**Stearoylcholine**

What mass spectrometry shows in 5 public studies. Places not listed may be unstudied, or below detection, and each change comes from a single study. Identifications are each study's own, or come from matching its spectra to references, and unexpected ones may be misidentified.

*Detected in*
  blood plasma (Homo sapiens) — 3 studies
  blood serum (Mus musculus) — 1 study
  blood serum (Rattus norvegicus) — 1 study